## PC 18:1_20:0

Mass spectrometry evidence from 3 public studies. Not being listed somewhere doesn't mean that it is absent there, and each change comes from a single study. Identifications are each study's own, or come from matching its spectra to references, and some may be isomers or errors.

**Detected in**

- blood serum (Homo sapiens): 1 study
- breast cancer cell lines (Homo sapiens): 1 study
- retina (Mus musculus): 1 study